Lipophilic anionic metabolites in plasma of mice with experimental autoimmune myocarditis, day 10 (reverse-phase negative mode)

Autoimmune myocarditis was induced in male BALB/c mice by immunizing them twice with a cardiac myosin peptide in complete Freund's adjuvant. The mice received water by oral gavage as a vehicle, and plasma taken on day 10 was analysed by reverse-phase chromatography with negative-mode mass spectrometry. This method mainly captures free fatty acids, lysophospholipids, bile acids and conjugated aromatic compounds.

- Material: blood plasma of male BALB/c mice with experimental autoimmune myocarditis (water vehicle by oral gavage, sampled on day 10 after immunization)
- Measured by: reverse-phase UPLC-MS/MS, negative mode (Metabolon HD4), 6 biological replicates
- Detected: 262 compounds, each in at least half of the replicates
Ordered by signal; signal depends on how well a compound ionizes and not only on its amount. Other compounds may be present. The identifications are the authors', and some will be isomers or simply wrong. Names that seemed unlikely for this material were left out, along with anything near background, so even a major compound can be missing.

| Rank | Compound | Found in |
| --- | --- | --- |
| 1 | Palmitic acid | 6/6 |
| 2 | Oleic acid or Vaccenic acid | 6/6 |
| 3 | Linoleic acid | 6/6 |
| 4 | Stearic acid | 6/6 |
| 5 | Palmitoleic acid | 6/6 |
| 6 | MG 18:2 | 6/6 |
| 7 | Arachidonic acid | 6/6 |
| 8 | MG 18:1 | 6/6 |
| 9 | FA 18:3 | 6/6 |
| 10 | FA 20:1 | 6/6 |
| 11 | Docosahexaenoic acid | 6/6 |
| 12 | Sulfate (tentative) | 6/6 |
| 13 | Citric acid | 6/6 |
| 14 | FA 20:3 | 6/6 |
| 15 | FA 22:5 | 6/6 |
| 16 | FA 22:4 | 6/6 |
| 17 | Myristic acid | 6/6 |
| 18 | FA 20:2 | 6/6 |
| 19 | Malic acid | 6/6 |
| 20 | Hippuric acid | 6/6 |
| 21 | LPE 22:6 (tentative) | 6/6 |
| 22 | Equol sulfate | 6/6 |
| 23 | 13-HODE or 9-HODE | 6/6 |
| 24 | Arachidic acid | 6/6 |
| 25 | FA 17:1 | 6/6 |
| 26 | Heptadecanoic acid | 6/6 |
| 27 | MG 16:0 | 6/6 |
| 28 | Phenol sulfate | 6/6 |
| 29 | Indoxyl sulfate | 6/6 |
| 30 | Pentadecanoic acid | 6/6 |
| 31 | LPC 16:0 (tentative) | 6/6 |
| 32 | LPI 20:4 (tentative) | 6/6 |
| 33 | Uridine | 6/6 |
| 34 | LPC 18:0 (tentative) | 6/6 |
| 35 | Uric acid | 6/6 |
| 36 | LPC 18:2 (tentative) | 6/6 |
| 37 | EPA | 6/6 |
| 38 | FA 22:1 | 6/6 |
| 39 | Histidine | 6/6 |
| 40 | MG 16:1 (tentative) | 6/6 |
| 41 | Mead acid | 6/6 |
| 42 | FA 24:6 | 6/6 |
| 43 | Nonadecanoic acid | 6/6 |
| 44 | 2-Hydroxypalmitic acid | 6/6 |
| 45 | 1,5-Anhydroglucitol | 6/6 |
| 46 | 3-(3-Hydroxyphenyl)propionic acid sulfate | 6/6 |
| 47 | Cinnamoylglycine | 6/6 |
| 48 | Aconitic acid | 6/6 |
| 49 | N-Acetylphenylalanine | 6/6 |
| 50 | 4-Hydroxyphenyllactic acid | 6/6 |
| 51 | LPI 18:0 | 6/6 |
| 52 | Corticosterone | 6/6 |
| 53 | FA 16:2 | 6/6 |
| 54 | Butyrylglycine | 6/6 |
| 55 | 2-Hydroxystearic acid | 6/6 |
| 56 | MG 18:3 | 6/6 |
| 57 | LPE 18:0 (tentative) | 6/6 |
| 58 | Oxalic acid | 6/6 |
| 59 | Pyroglutamic acid | 6/6 |
| 60 | Phenylpropionylglycine | 6/6 |
| 61 | 4-Pyridoxic acid | 6/6 |
| 62 | Pyruvic acid | 6/6 |
| 63 | 2-Hydroxy-3-methylbutyric acid | 6/6 |
| 64 | N-Acetylleucine | 6/6 |
| 65 | Daidzein sulfate | 6/6 |
| 66 | MG 20:4 | 6/6 |
| 67 | LPC 18:1 (tentative) | 6/6 |
| 68 | N-Acetyl-2-aminooctanoic acid (tentative) | 6/6 |
| 69 | LPE 20:4 (tentative) | 6/6 |
| 70 | FA 22:2 | 6/6 |
| 71 | FA 14:1 | 6/6 |
| 72 | LPC 20:4 (tentative) | 6/6 |
| 73 | Pseudouridine | 6/6 |
| 74 | MG 20:3 | 6/6 |
| 75 | N-Acetylpyrraline | 6/6 |
| 76 | LPI 18:2 (tentative) | 6/6 |
| 77 | LPI 16:0 | 6/6 |
| 78 | LPE 18:2 (tentative) | 6/6 |
| 79 | Glycerol | 6/6 |
| 80 | LPE 16:0 (tentative) | 6/6 |
| 81 | Lauric acid | 6/6 |
| 82 | Equol glucuronide | 6/6 |
| 83 | Ferulic acid 4-sulfate | 6/6 |
| 84 | N-Acetyltaurine | 6/6 |
| 85 | N-Acetyltryptophan | 6/6 |
| 86 | Stearidonic acid | 6/6 |
| 87 | MG 22:6 | 6/6 |
| 88 | Hexanoylglycine | 6/6 |
| 89 | Ketoleucine | 6/6 |
| 90 | 3-Methyl-2-oxovaleric acid | 6/6 |
| 91 | 12-HETE | 6/6 |
| 92 | Butyric acid or Isobutyric acid | 6/6 |
| 93 | Genistein sulfate (tentative) | 6/6 |
| 94 | 12,13-DiHOME | 6/6 |
| 95 | LPE 20:3 (tentative) | 6/6 |
| 96 | N-Formylmethionine | 6/6 |
| 97 | Thymidine | 6/6 |
| 98 | MG 17:1 (tentative) | 6/6 |
| 99 | N5-Acetylornithine | 6/6 |
| 100 | Valerylglycine | 6/6 |
| 101 | LPC 22:6 (tentative) | 6/6 |
| 102 | Azelaic acid | 6/6 |
| 103 | 16-Hydroxyhexadecanoic acid | 6/6 |
| 104 | Dihydrouridine | 6/6 |
| 105 | LPI 18:1 | 6/6 |
| 106 | beta-Muricholic acid | 6/6 |
| 107 | Daidzein | 6/6 |
| 108 | Oleoyl ethanolamide | 6/6 |
| 109 | LPE 17:0 (tentative) | 6/6 |
| 110 | Octadecenedioic acid | 6/6 |
| 111 | 2-Methylcitric acid or Homocitric acid | 6/6 |
| 112 | Palmitoylethanolamide | 6/6 |
| 113 | LPG 18:2 (tentative) | 6/6 |
| 114 | MG 20:2 | 6/6 |
| 115 | Taurocholic acid | 6/6 |
| 116 | N-Lactoyl-phenylalanine | 6/6 |
| 117 | LPE 20:1 (tentative) | 6/6 |
| 118 | LPE 18:1 (tentative) | 6/6 |
| 119 | Pyrraline | 6/6 |
| 120 | 9,10-DiHOME | 6/6 |
| 121 | 2-Methylbutyrylglycine | 6/6 |
| 122 | 4-Vinylphenol sulfate | 6/6 |
| 123 | Isovaleric acid | 6/6 |
| 124 | 4-Ethylcatechol sulfate | 6/6 |
| 125 | LPC 20:3 (tentative) | 6/6 |
| 126 | Cholic acid | 6/6 |
| 127 | 3-Hydroxypyridine sulfate | 6/6 |
| 128 | 2-Hydroxydecanedioic acid | 6/6 |
| 129 | Linoleoyl ethanolamide | 6/6 |
| 130 | N-Acetylkynurenine | 6/6 |
| 131 | 7alpha-Hydroxy-3-oxo-4-cholestenoic acid | 6/6 |
| 132 | Hydrocinnamic acid | 6/6 |
| 133 | Tauromuricholic acid | 6/6 |
| 134 | Methyl vanillate sulfate | 6/6 |
| 135 | N-Lactoylleucine | 6/6 |
| 136 | LPE P-18:1 (tentative) | 6/6 |
| 137 | Kynurenic acid | 6/6 |
| 138 | Isocaproylglycine | 6/6 |
| 139 | Deoxycholic acid | 6/6 |
| 140 | N-Acetylisoleucine | 6/6 |
| 141 | 3-Hydroxystearic acid | 3/6 |
| 142 | LPI 18:0 (tentative) | 6/6 |
| 143 | LPG 18:1 (tentative) | 6/6 |
| 144 | N-Linoleoyltaurine | 6/6 |
| 145 | Deoxyuridine | 6/6 |
| 146 | Caproic acid | 6/6 |
| 147 | Docosanedioic acid | 6/6 |
| 148 | Caffeic acid sulfate | 6/6 |
| 149 | 4-Hydroxyphenylacetic acid sulfate | 6/6 |
| 150 | N-Lactoylvaline | 6/6 |
| 151 | N-Acetylhistidine | 6/6 |
| 152 | Glycitein sulfate | 6/6 |
| 153 | Hexadecanedioic acid | 6/6 |
| 154 | LPE 20:5 (tentative) | 6/6 |
| 155 | FA 12:1 | 6/6 |
| 156 | Octadecanedioic acid | 6/6 |
| 157 | Eicosanedioic acid | 6/6 |
| 158 | Methyl glucopyranoside | 6/6 |
| 159 | p-Cresol sulfate | 6/6 |
| 160 | Suberic acid | 6/6 |
| 161 | 2-Methoxyhydroquinone sulfate | 6/6 |
| 162 | N2,N5-Diacetylornithine | 6/6 |
| 163 | N-Acetylthreonine | 6/6 |
| 164 | N-Acetylcitrulline | 6/6 |
| 165 | 2-Butenoylglycine | 6/6 |
| 166 | 14-HDoHE or 17-HDoHE | 5/6 |
| 167 | Indole-3-carboxaldehyde | 6/6 |
| 168 | Dihydrocaffeic acid sulfate | 6/6 |
| 169 | Genistein glucuronide (tentative) | 6/6 |
| 170 | Phenyllactic acid | 6/6 |
| 171 | Dihydrouracil | 6/6 |
| 172 | Daidzein 7-O-glucuronide | 6/6 |
| 173 | N-Lactoyl isoleucine | 6/6 |
| 174 | Tetradecanedioic acid | 6/6 |
| 175 | 4-Hydroxybenzaldehyde | 6/6 |
| 176 | MG 14:0 | 3/6 |
| 177 | p-Coumaric acid sulfate | 6/6 |
| 178 | 4-Hydroxyhippuric acid | 6/6 |
| 179 | 3-Indoleglyoxylic acid | 6/6 |
| 180 | Indoleacetylglycine | 6/6 |
| 181 | 4-Vinylcatechol sulfate | 6/6 |
| 182 | N-Oleoyl taurine | 6/6 |
| 183 | 4-Hydroxybenzoic acid | 6/6 |
| 184 | LPC 17:0 (tentative) | 5/6 |
| 185 | Propionylglycine | 6/6 |
| 186 | Enterolactone sulfate | 6/6 |
| 187 | 4-Vinylguaiacol sulfate | 6/6 |
| 188 | Chenodeoxycholic acid | 6/6 |
| 189 | S-Methylglutathione | 6/6 |
| 190 | FA 16:3 | 6/6 |
| 191 | 12-HEPE | 6/6 |
| 192 | Nonadecanedioic acid | 6/6 |
| 193 | Anserine | 6/6 |
| 194 | 2-Hydroxydecanoic acid | 6/6 |
| 195 | MG 15:0 | 3/6 |
| 196 | Genistein | 6/6 |
| 197 | 2-Hydroxyeicosanoic acid (tentative) | 6/6 |
| 198 | 3-Methylhistidine | 6/6 |
| 199 | N-Lactoyltyrosine | 6/6 |
| 200 | Tartronic acid | 5/6 |
| 201 | Maltol sulfate | 6/6 |
| 202 | N-Acetyl-S-(3-hydroxypropyl)cysteine | 6/6 |
| 203 | N-Stearoyltaurine | 6/6 |
| 204 | 3-Hydroxyisovaleric acid | 6/6 |
| 205 | Oxindole-3-acetic acid | 6/6 |
| 206 | N-Acetyl-beta-alanine | 5/6 |
| 207 | 5-Hydroxyhexanoic acid | 5/6 |
| 208 | Guaiacol sulfate | 6/6 |
| 209 | 6-Oxopiperidine-2-carboxylic acid | 6/6 |
| 210 | Xanthurenic acid | 6/6 |
| 211 | 2-Acetamidophenol sulfate | 6/6 |
| 212 | cis-Urocanic acid | 5/6 |
| 213 | Inosine | 6/6 |
| 214 | Thyroxine | 6/6 |
| 215 | 7-Ketodeoxycholic acid | 5/6 |
| 216 | 4-Hydroxycinnamic acid | 5/6 |
| 217 | O-Sulfotyrosine | 6/6 |
| 218 | 3-Hydroxysebacic acid | 6/6 |
| 219 | Octadecadienedioic acid (tentative) | 6/6 |
| 220 | 2-Amino-p-cresol sulfate | 6/6 |
| 221 | Heptanoic acid | 6/6 |
| 222 | 3-Hydroxyoctanoylglycine | 6/6 |
| 223 | 3-Hydroxyphenylacetic acid sulfate | 6/6 |
| 224 | Xanthosine | 6/6 |
| 225 | Indoleacrylic acid | 6/6 |
| 226 | 3-Hydroxydodecanedioic acid (tentative) | 5/6 |
| 227 | 4-Methylcatechol sulfate | 6/6 |
| 228 | Capryloylglycine | 6/6 |
| 229 | Dihydroferulic acid sulfate | 6/6 |
| 230 | Taurodeoxycholic acid | 6/6 |
| 231 | 3-Methoxycatechol sulfate | 6/6 |
| 232 | N-Linoleoyl serine (tentative) | 5/6 |
| 233 | 2-Hydroxyoctanoic acid | 6/6 |
| 234 | Biopterin | 6/6 |
| 235 | Biliverdin | 5/6 |
| 236 | 4-Hydroxyphenylacetic acid | 4/6 |
| 237 | m-Coumaric acid sulfate | 6/6 |
| 238 | Heptanoylglycine | 6/6 |
| 239 | Pyroglutamylleucine (tentative) | 6/6 |
| 240 | Taurochenodeoxycholic acid | 6/6 |
| 241 | Xanthine | 6/6 |
| 242 | 6-Hydroxyindole sulfate | 6/6 |
| 243 | Indolepropionylglycine | 5/6 |
| 244 | 3-Hydroxyoctanoic acid | 6/6 |
| 245 | 2'-O-Methyluridine | 6/6 |
| 246 | 3,4-Dihydroxyphenylacetic acid sulfate | 5/6 |
| 247 | Gentisic acid | 6/6 |
| 248 | N6-Carbamoylthreonyladenosine | 5/6 |
| 249 | Indole-3-acetic acid | 6/6 |
| 250 | Homovanillic acid sulfate | 6/6 |
| 251 | Hydroquinone sulfate | 6/6 |
| 252 | 1-Methyl-5-imidazolelactic acid | 6/6 |
| 253 | p-Cresol glucuronide (tentative) | 6/6 |
| 254 | Hexanoyltaurine | 5/6 |
| 255 | 4-Ethylphenyl sulfate | 6/6 |
| 256 | S-Adenosylhomocysteine | 4/6 |
| 257 | N-Acetylcarnosine | 5/6 |
| 258 | Salicyluric acid | 6/6 |
| 259 | Succinyladenosine | 3/6 |
| 260 | Tetradecadienedioic acid (tentative) | 4/6 |
| 261 | Phenylacetyltaurine | 4/6 |
| 262 | Tauroursodeoxycholic acid | 4/6 |

Free palmitic, oleic/vaccenic and linoleic acids give the strongest signals, followed by stearic acid and monoacylglycerols. Isoflavone conjugates such as equol sulfate and daidzein sulfate reflect soy in the diet, processed by gut microbes. Corticosterone, the main glucocorticoid in rodents, is also detected.